Title: Metabolites in developing Nongken 58 rice grains at 14 versus 10 days after flowering

Whole developing grains of the japonica rice cultivar Nongken 58 were collected from field-grown plants, freeze-dried, extracted with 80% methanol and profiled by reverse-phase liquid chromatography–mass spectrometry in positive ion mode. The period from 10 to 14 days after flowering falls within active starch and storage-protein filling of the endosperm.

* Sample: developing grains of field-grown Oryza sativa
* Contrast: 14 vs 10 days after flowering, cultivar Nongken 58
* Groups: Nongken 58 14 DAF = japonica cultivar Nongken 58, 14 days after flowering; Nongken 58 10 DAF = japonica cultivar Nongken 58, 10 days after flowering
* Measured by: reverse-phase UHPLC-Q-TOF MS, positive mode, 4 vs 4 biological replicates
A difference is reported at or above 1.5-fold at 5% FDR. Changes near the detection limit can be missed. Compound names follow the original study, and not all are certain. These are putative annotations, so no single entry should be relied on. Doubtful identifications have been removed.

Of 52 compounds compared, 7 were higher and 12 lower in “Nongken 58 14 DAF” than in “Nongken 58 10 DAF”.

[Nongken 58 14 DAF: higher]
{"Metabolite": "Glucosamine", "Fold change": "5x", "Replicates agreeing": "4/4"}
{"Metabolite": "Tricin", "Fold change": "3.1x", "Replicates agreeing": "4/4"}
{"Metabolite": "LPC 14:0", "Fold change": "2.6x", "Replicates agreeing": "4/4"}
{"Metabolite": "Glycerophosphocholine", "Fold change": "2x", "Replicates agreeing": "4/4"}
{"Metabolite": "Tricin 7-glucoside", "Fold change": "1.9x", "Replicates agreeing": "4/4"}
{"Metabolite": "GABA", "Fold change": "1.8x", "Replicates agreeing": "4/4"}
{"Metabolite": "Guanosine", "Fold change": "1.8x", "Replicates agreeing": "4/4"}

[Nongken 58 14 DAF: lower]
{"Molecule": "Cucurbic acid", "Fold change": "6.2x", "Replicates agreeing": "4/4"}
{"Molecule": "Spermidine", "Fold change": "5.8x", "Replicates agreeing": "4/4"}
{"Molecule": "1-Aminocyclopropanecarboxylic acid", "Fold change": "3x", "Replicates agreeing": "4/4"}
{"Molecule": "Pipecolic acid", "Fold change": "2.7x", "Replicates agreeing": "4/4"}
{"Molecule": "Serine", "Fold change": "2.6x", "Replicates agreeing": "4/4"}
{"Molecule": "Pheophorbide A", "Fold change": "2.1x", "Replicates agreeing": "4/4"}
{"Molecule": "Glutamic acid", "Fold change": "2x", "Replicates agreeing": "4/4"}
{"Molecule": "Riboflavin", "Fold change": "1.9x", "Replicates agreeing": "4/4"}
{"Molecule": "Phytocassane C", "Fold change": "1.7x", "Replicates agreeing": "4/4"}
{"Molecule": "2-Aminoadipic acid", "Fold change": "1.6x", "Replicates agreeing": "4/4"}
{"Molecule": "MG 18:2", "Fold change": "1.5x", "Replicates agreeing": "4/4"}
{"Molecule": "Nicotinic acid", "Fold change": "1.5x", "Replicates agreeing": "4/4"}

Tricin and its 7-glucoside increase alongside glucosamine, whereas spermidine and the jasmonate-related cucurbic acid fall about sixfold. The chlorophyll breakdown product pheophorbide A also declines.